**Small molecules in differentiated human HepaRG liver cells after 1 h of solvent control treatment (negative ion mode)**

In a time-course study of the mitochondrial complex I inhibitor tebufenpyrad, differentiated HepaRG cells received 0.1% DMSO for 1 hour as the solvent control. HepaRG is a human hepatic line with many liver functions. Cell lysates were profiled by reversed-phase liquid chromatography–mass spectrometry in negative ion mode.

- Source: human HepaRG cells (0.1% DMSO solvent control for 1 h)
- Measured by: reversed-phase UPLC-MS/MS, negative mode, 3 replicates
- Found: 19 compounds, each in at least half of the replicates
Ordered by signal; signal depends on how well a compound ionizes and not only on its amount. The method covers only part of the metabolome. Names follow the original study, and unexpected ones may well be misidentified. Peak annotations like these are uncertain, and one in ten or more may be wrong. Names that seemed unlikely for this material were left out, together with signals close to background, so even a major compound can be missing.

{"rank": 1, "name": "Ribose"}
{"rank": 2, "name": "LPE 20:4 (tentative)"}
{"rank": 3, "name": "Erythritol"}
{"rank": 4, "name": "Glucose"}
{"rank": 5, "name": "Arabitol"}
{"rank": 6, "name": "Ribonic acid"}
{"rank": 7, "name": "Gluconic acid"}
{"rank": 8, "name": "Citric acid"}
{"rank": 9, "name": "LPE 18:2 (tentative)"}
{"rank": 10, "name": "LPE 16:0"}
{"rank": 11, "name": "PE 16:0_18:1"}
{"rank": 12, "name": "Inosine"}
{"rank": 13, "name": "Uracil"}
{"rank": 14, "name": "Sorbitol"}
{"rank": 15, "name": "Histidine"}
{"rank": 16, "name": "LPE 18:1"}
{"rank": 17, "name": "Glycochenodeoxycholic acid"}
{"rank": 18, "name": "Taurodeoxycholic acid"}
{"rank": 19, "name": "LPE 18:0"}

Sugars and sugar alcohols such as ribose, glucose, arabitol and erythritol rank high, together with sugar acids and citric acid. Lysophosphatidylethanolamines carrying arachidonoyl and linoleoyl chains are the leading lipids.